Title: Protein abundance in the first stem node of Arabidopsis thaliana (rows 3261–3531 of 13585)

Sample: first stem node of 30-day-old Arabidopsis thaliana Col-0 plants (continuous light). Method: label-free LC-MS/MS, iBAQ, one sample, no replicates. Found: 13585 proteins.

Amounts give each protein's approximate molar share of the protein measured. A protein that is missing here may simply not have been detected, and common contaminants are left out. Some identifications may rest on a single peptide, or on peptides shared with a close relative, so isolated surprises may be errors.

Peptide methionine sulfoxide reductase A1 (MSRA1): 30 ppm; UDP-glycosyltransferase 87A1 (UGT87A1): 30 ppm; Vesicle transport v-SNARE 11 (VTI11): 30 ppm; Chaperone protein dnaJ 2 (ATJ2): 30 ppm; AT5G06260: 30 ppm; TOM1-like protein 3 (TOL3): 30 ppm; Uncharacterized TPR repeat-containing protein At1g05150 (At1g05150): 30 ppm; (thale cress) hypothetical protein (At5g03460): 30 ppm; Ribulose-phosphate 3-epimerase (At3g01850): 30 ppm; soluble epoxide hydrolase (At3g05600): 30 ppm; Ras-related protein RABA1a (RABA1A): 30 ppm; Preprotein translocase subunit SCY2, chloroplastic (SCY2): 30 ppm; Large ribosomal subunit protein bL21m (RPL21M): 30 ppm; ABC transporter G family member 11 (ABCG11): 30 ppm; Regulator of nonsense transcripts 1 homolog (UPF1): 30 ppm; ATP-dependent 6-phosphofructokinase 7 (PFK7): 30 ppm; AT1G45688: 30 ppm; Endochitinase At2g43590 (At2g43590): 30 ppm.
Probable acyl-CoA dehydrogenase IBR3 (IBR3): 30 ppm; Callose synthase 9 (CALS9): 30 ppm; ATP-dependent 6-phosphofructokinase 1 (PFK1): 30 ppm; Delta(3,5)-Delta(2,4)-dienoyl-CoA isomerase, peroxisomal (DCI1): 30 ppm; GDSL esterase/lipase At1g54790 (At1g54790): 30 ppm; Probable calcium-binding protein CML14 (CML14): 30 ppm; Heavy metal-associated isoprenylated plant protein 27 (HIPP27): 30 ppm; Protein MEI2-like 5 (ML5): 30 ppm; Asparagine synthetase [glutamine-hydrolyzing] 2 (ASN2): 30 ppm; Nuclear transcription factor Y subunit C-2 (NFYC2): 30 ppm; Coatomer subunit beta'-3 (At3g15980): 30 ppm; Glutathione S-transferase L2, chloroplastic (GSTL2): 30 ppm; Haloacid dehalogenase-like hydrolase domain-containing protein Sgpp (SGPP): 30 ppm; Peptide methionine sulfoxide reductase B5 (MSRB5): 30 ppm; Serine--tRNA ligase, chloroplastic/mitochondrial (OVA7): 30 ppm; Quinolinate synthase, chloroplastic (QS): 30 ppm; Glucan endo-1,3-beta-glucosidase 1 (At1g11820): 30 ppm; Translation initiation factor IF3-4, chloroplastic (IF3-4): 30 ppm.
Preprotein translocase subunit SCY1, chloroplastic (SCY1): 30 ppm; Protein transport protein SEC23 D (SEC23D): 30 ppm; Probable peroxygenase 5 (PXG5): 30 ppm; IPI:F1: 30 ppm; Integral membrane HRF1 family protein (At3g59500): 30 ppm; Zeaxanthin epoxidase, chloroplastic (ZEP): 30 ppm; Soluble inorganic pyrophosphatase 4 (PPA4): 30 ppm; Protein OS-9 homolog (OS9): 30 ppm; Glucose-6-phosphate 1-dehydrogenase 5, cytoplasmic (G6PD5): 30 ppm; PMP: 30 ppm; Thylakoid lumenal 17.9 kDa protein, chloroplastic (At4g24930): 30 ppm; AT5G16280: 30 ppm; Sister chromatid cohesion protein PDS5 homolog C (PDS5C): 30 ppm; Putative calcium-transporting ATPase 11, plasma membrane-type (ACA11): 30 ppm; E3 ubiquitin-protein ligase RNF170 (At1g22510): 30 ppm; CBL-interacting serine/threonine-protein kinase 26 (CIPK26): 29 ppm; Uncharacterized protein At1g63310 (At1g63310): 29 ppm; 3-oxoacyl-[acyl-carrier-protein] reductase (At5g10050): 29 ppm.
Saccharopine dehydrogenase NADP binding domain-containing protein (At1g50450): 29 ppm; Signal recognition particle receptor subunit beta (At5g05670): 29 ppm; Ferredoxin-thioredoxin reductase subunit A2, chloroplastic (FTRA2): 29 ppm; Uncharacterized protein At1g03900 (At1g03900): 29 ppm; Polygalacturonase inhibitor 1 (PGIP1): 29 ppm; Trafficking protein particle complex II-specific subunit 120 homolog (TRS120): 29 ppm; Probable ubiquitin conjugation factor E4 (PUB1): 29 ppm; TOM1-like protein 2 (TOL2): 29 ppm; PfkB-like carbohydrate kinase family protein (At4g28706): 29 ppm; Heme oxygenase 1, chloroplastic (HO1): 29 ppm; 2-dehydro-3-deoxyphosphooctonate aldolase 2 (KDSA2): 29 ppm; ER membrane protein complex subunit 3 (At4g12590): 29 ppm; Gamma-soluble NSF attachment protein (GSNAP): 29 ppm; 4-hydroxy-tetrahydrodipicolinate reductase 2, chloroplastic (DAPB2): 29 ppm; Proteasome subunit beta type-7-B (PBB2): 29 ppm; Expressed protein (At2g36885): 29 ppm; AT5G17070: 29 ppm; COP9 signalosome complex subunit 6a (CSN6A): 29 ppm.
Carbon catabolite repressor protein 4 homolog 1 (CCR4-1): 29 ppm; NAD(P)-linked oxidoreductase superfamily protein (At1g14345): 29 ppm; ATP-dependent zinc metalloprotease FTSH 3, mitochondrial (FTSH3): 29 ppm; Large ribosomal subunit protein P1y (RPP1C): 29 ppm; AT4G14420: 29 ppm; Ras-related protein RABF2b (RABF2B): 29 ppm; Probable prolyl 4-hydroxylase 10 (P4H10): 29 ppm; UBP1-associated protein 2C (UBA2C): 29 ppm; (thale cress) hypothetical protein (At1g05270): 29 ppm; Carbohydrate-binding X8 domain-containing protein (At1g26450): 29 ppm; Peptide methionine sulfoxide reductase A5 (MSRA5): 29 ppm; Sterol 14-demethylase (CYP51G1): 29 ppm; Vacuolar protein sorting-associated protein 53 A (VPS53): 29 ppm; Peroxidase 51 (PER51): 29 ppm; GHS1: 29 ppm; Protein NOI4 (NOI4): 29 ppm; Alpha/beta hydrolase domain-containing protein WAV2 (WAV2): 29 ppm; Ras-related protein RABG3e (RABG3E): 29 ppm.
SIT4 phosphatase-associated family protein (At1g30470): 29 ppm; Serine/threonine protein phosphatase 2A 55 kDa regulatory subunit B beta isoform (PP2AB2): 29 ppm; Uroporphyrinogen-III synthase, chloroplastic (UROS): 29 ppm; AT4G38040 protein (At4g38040): 29 ppm; Protein TORNADO 2 (TRN2): 29 ppm; Sugar transporter ERD6-like 6 (At1g75220): 29 ppm; Protein MAEA homolog (MAEA): 29 ppm; Hydroxyproline-rich glycoprotein family protein (At3g03776): 29 ppm; ATPase 3, plasma membrane-type (AHA3): 29 ppm; Protochlorophyllide-dependent translocon component 52, chloroplastic (PTC52): 29 ppm; Cytochrome P450 71B6 (CYP71B6): 29 ppm; Beta-glucosidase 16 (BGLU16): 29 ppm; Oligopeptide transporter 3 (OPT3): 29 ppm; Pollen Ole e 1 allergen and extensin family protein (At1g78040): 29 ppm; Eukaryotic translation initiation factor 4E-1 (EIF4E1): 29 ppm; Probable sarcosine oxidase (At2g24580): 29 ppm; Uncharacterized protein At2g03420 (At2g03420): 29 ppm; UDP-glycosyltransferase 92A1 (UGT92A1): 29 ppm.
Thioredoxin superfamily protein (At5g65840): 29 ppm; D-lactate dehydrogenase [cytochrome], mitochondrial (DLD): 29 ppm; Receptor-like protein kinase FERONIA (FER): 28 ppm; AT2G04280: 28 ppm; Endochitinase CHI (CHI): 28 ppm; At1g16790 (At1g16790): 28 ppm; Nascent polypeptide-associated complex subunit alpha-like protein 5 (At1g33040): 28 ppm; Serine/threonine-protein kinase SRK2G (SRK2G): 28 ppm; AT4G30996: 28 ppm; Uncharacterized protein (At4g32930): 28 ppm; AT1G77420: 28 ppm; Sirohydrochlorin ferrochelatase, chloroplastic (SIRB): 28 ppm; Protein disulfide isomerase pTAC5, chloroplastic (PTAC5): 28 ppm; Signal recognition particle 14 kDa protein (SRP14): 28 ppm; DNA-directed RNA polymerase II subunit 2 (NRPB2): 28 ppm; Major facilitator superfamily protein (At3g01930): 28 ppm; Butanoate--CoA ligase AAE1 (AAE1): 28 ppm; E3 ubiquitin-protein ligase UPL2 (UPL2): 28 ppm.
Heterogeneous nuclear ribonucleoprotein 1 (RNP1): 28 ppm; 1-aminocyclopropane-1-carboxylate oxidase homolog 2 (At1g06640): 28 ppm; AT3G62370 protein (At3g62370): 28 ppm; Zinc finger CCCH domain-containing protein 33 (ZFN1): 28 ppm; Desiccation-related protein At2g46140 (At2g46140): 28 ppm; Zinc finger CCCH domain-containing protein 4 (At1g07360): 28 ppm; Post-GPI attachment to proteins factor 3 (At1g16560): 28 ppm; Uncharacterized oxidoreductase At1g06690, chloroplastic (At1g06690): 28 ppm; AT1G34220: 28 ppm; AT5G08570: 28 ppm; non-specific serine/threonine protein kinase (At3g17350): 28 ppm; 4-hydroxyphenylpyruvate dioxygenase (HPD): 28 ppm; SAP domain-containing protein (At4g39680): 28 ppm; Staphylococcal-like nuclease CAN2 (CAN2): 28 ppm; Trafficking protein particle complex subunit (At5g02280): 28 ppm; Peptidyl-prolyl cis-trans isomerase FKBP16-1, chloroplastic (FKBP16-1): 28 ppm; WD-40 repeat-containing protein MSI2 (MSI2): 28 ppm; Beta-1,3-glucanase-like protein (At5g42720): 28 ppm.
Thiamine biosynthetic bifunctional enzyme TH1, chloroplastic (TH1): 28 ppm; Nucleobase-ascorbate transporter 3 (NAT3): 28 ppm; 3-oxo-5-alpha-steroid 4-dehydrogenase family protein (At5g16010): 28 ppm; Plant UBX domain-containing protein 1 (PUX1): 28 ppm; Hexokinase-2 (HXK2): 28 ppm; Protein FLUORESCENT IN BLUE LIGHT, chloroplastic (FLU): 28 ppm; Arabinogalactan O-methyltransferase 1 (AGM1): 28 ppm; Bifunctional riboflavin kinase/FMN phosphatase (FHY): 28 ppm; Cold shock domain-containing protein 4 (CSP4): 28 ppm; SNF1-related protein kinase regulatory subunit gamma-1-like (CBSCBS2): 28 ppm; Valine--tRNA ligase, chloroplastic/mitochondrial 2 (EMB2247): 28 ppm; Carbon-sulfur lyase (At5g16940): 28 ppm; Glucose-6-phosphate 1-dehydrogenase 2, chloroplastic (G6PD2): 28 ppm; Uncharacterized protein At1g36050 (At1g36050): 28 ppm; BAG family molecular chaperone regulator 4 (BAG4): 28 ppm; Glucan endo-1,3-beta-glucosidase 12 (At4g29360): 28 ppm; DNA-directed RNA polymerases II, IV and V subunit 11 (NRPB11): 28 ppm; Protein LPA2 (LPA2): 28 ppm.
Large ribosomal subunit protein uL24y (RPL26B): 28 ppm; H/ACA ribonucleoprotein complex subunit 2 (At5g20160): 28 ppm; Vacuolar protein sorting-associated protein 51 homolog (VPS51): 28 ppm; Protein phosphatase 2C 57 (PPH1): 28 ppm; Pectin lyase-like superfamily protein (At5g49215): 28 ppm; Cytochrome P450 71B2 (CYP71B2): 28 ppm; ATPase 11, plasma membrane-type (AHA11): 28 ppm; Polyadenylate-binding protein RBP47B' (RBP47B'): 28 ppm; Importin beta-like SAD2 (SAD2): 28 ppm; Vacuolar protein-sorting-associated protein 33 homolog (VPS33): 28 ppm; Sec-independent protein translocase protein TATB, chloroplastic (TATB): 28 ppm; AT3G54200: 28 ppm; ATP-dependent Clp protease proteolytic subunit-related protein 2, chloroplastic (CLPR2): 28 ppm; Cysteine--tRNA ligase, chloroplastic/mitochondrial (SYCO): 28 ppm; CBSCBSPB4: 27 ppm; Calcium-transporting ATPase 2, plasma membrane-type (ACA2): 27 ppm; AT5G19290: 27 ppm; Superoxide dismutase [Fe] 2, chloroplastic (FSD2): 27 ppm.
Glutathione S-transferase Z1 (GSTZ1): 27 ppm; Probable enoyl-CoA hydratase 1, peroxisomal (ECHIA): 27 ppm; Uncharacterized protein At3g23325 (At3g23325): 27 ppm; Glycine-rich protein 3 (GRP3): 27 ppm; Protein CIA1 (CIA1): 27 ppm; Probable esterase KAI2 (KAI2): 27 ppm; Autophagy-related protein 18a (ATG18A): 27 ppm; Uncharacterized protein At1g65985 (At1g65985): 27 ppm; ERAD-associated E3 ubiquitin-protein ligase component HRD3A (HRD3A): 27 ppm; AT1G19140: 27 ppm; Alpha/beta-Hydrolases superfamily protein (At1g29840): 27 ppm; Oligouridylate-binding protein 1B (UBP1B): 27 ppm; At3g16760 (At3g16760): 27 ppm; Plant UBX domain-containing protein 8 (PUX8): 27 ppm; Cleavage and polyadenylation specificity factor subunit 3-I (CPSF73-I): 27 ppm; Small ribosomal subunit protein uS4y (RPS9C): 27 ppm; (thale cress) hypothetical protein (At3g20680): 27 ppm; Maspardin (At4g12230): 27 ppm.
Stromal processing peptidase, chloroplastic (SPP): 27 ppm; (thale cress) hypothetical protein (At1g09150): 27 ppm; MLP-like protein 31 (MLP31): 27 ppm; MRPL11: 27 ppm; AT5G05480: 27 ppm; Protein TIC 22-like, chloroplastic (TIC22L): 27 ppm; Adenylyl-sulfate kinase 2, chloroplastic (APK2): 27 ppm; At2g28430/T1B3.5 (At2g28430): 27 ppm; Cysteine protease XCP1 (XCP1): 27 ppm; Proliferating cell nuclear antigen 2 (PCNA2): 27 ppm; WD repeat-containing protein 55 (WDR55): 27 ppm; Phosphoglycerate mutase-like protein (PGM): 27 ppm; Kinesin-like protein KIN-14A (KIN14A): 27 ppm; Malonate--CoA ligase (AAE13): 27 ppm; HXXXD-type acyl-transferase family protein (At5g02890): 27 ppm; Protein HEAT STRESS TOLERANT DWD 1 (HTD1): 27 ppm; (thale cress) hypothetical protein (At5g58640): 27 ppm; Uncharacterized protein At5g65950 (At5g65950): 27 ppm.
COP9 signalosome complex subunit 7 (CSN7): 27 ppm; Cellulose synthase-like protein E1 (CSLE1): 27 ppm; Cytochrome P450 81D1 (CYP81D1): 27 ppm; Calcineurin B-like protein 3 (CBL3): 27 ppm; Protein pleiotropic regulatory locus 1 (PRL1): 27 ppm; NAD(P)H-quinone oxidoreductase subunit M, chloroplastic (ndhM): 27 ppm; At1g54500/F20D21_31 (At1g54500): 27 ppm; Probable inactive receptor kinase RLK902 (RLK902): 27 ppm; Alpha-1,3-mannosyl-glycoprotein 2-beta-N-acetylglucosaminyltransferase (GNTI): 27 ppm; DEAD-box ATP-dependent RNA helicase 37 (RH37): 27 ppm; Translocase of chloroplast 33, chloroplastic (TOC33): 27 ppm; AT3G62840: 27 ppm; Light-harvesting complex-like protein OHP2, chloroplastic (OHP2): 27 ppm; Lupeol synthase 1 (LUP1): 27 ppm; At2g32600/T26B15.16 (At2g32600): 27 ppm; Filament-like plant protein 7 (FPP7): 27 ppm; Protein STRICTOSIDINE SYNTHASE-LIKE 8 (SSL8): 27 ppm; Protein CHLOROPLAST J-LIKE DOMAIN 1, chloroplastic (CJD1): 27 ppm.
Exocyst subunit Exo70 family protein (At5g50380): 27 ppm; Probable glutamate carboxypeptidase LAMP1 (LAMP1): 27 ppm; Sorting nexin 1 (SNX1): 27 ppm; DNA-directed RNA polymerases II and IV subunit 5A (NRPB5A): 27 ppm; (thale cress) hypothetical protein (At1g28540): 27 ppm; MOSC domain-containing protein (At1g30910): 27 ppm; Inter-alpha-trypsin inhibitor heavy chain-like protein (At1g19110): 27 ppm; Prolyl 4-hydroxylase 1 (P4H1): 27 ppm; Tetraspanin-6 (TET6): 27 ppm; SNAP25 homologous protein SNAP33 (SNAP33): 27 ppm; Conserved oligomeric Golgi complex subunit 5 (COG5): 27 ppm; Protein VAC14 homolog (VAC14): 27 ppm; Serine/threonine-protein phosphatase 5 (PAPP5): 27 ppm; Chromatin remodeling protein SHL (SHL): 26 ppm; AT3G15480: 26 ppm; Phosphopantetheine adenylyltransferase (COAD): 26 ppm; AT2G01190 protein (At2g01190): 26 ppm; Protein IQ-DOMAIN 2 (IQD2): 26 ppm.
Thioredoxin Y2, chloroplastic (At1g43560): 26 ppm; DNA-directed RNA polymerase subunit alpha (rpoA): 26 ppm; Gamma carbonic anhydrase-like 2, mitochondrial (GAMMACAL2): 26 ppm; Serine protease SPPA, chloroplastic (SPPA): 26 ppm; Photosystem I assembly protein Ycf4 (ycf4): 26 ppm; Trihelix transcription factor DF1 (DF1): 26 ppm; Protein BIIDXI (BDX): 26 ppm; Hyccin (At5g64090): 26 ppm; Serine-threonine kinase receptor-associated protein (At3g15610): 26 ppm; Potassium transporter 3 (POT3): 26 ppm; Protein NRT1/ PTR FAMILY 8.1 (NPF8.1): 26 ppm; Uncharacterized protein At5g01010 (At5g01010): 26 ppm; Boron transporter 1 (BOR1): 26 ppm; CO(2)-response secreted protease (CRSP): 26 ppm; Protein SGT1 homolog A (SGT1A): 26 ppm; AB hydrolase-1 domain-containing protein (At5g38520): 26 ppm; Sm-like protein LSM4 (LSM4): 26 ppm; Probable pectin methylesterase CGR3 (CGR3): 26 ppm.
Fructokinase-like 2, chloroplastic (FLN2): 26 ppm.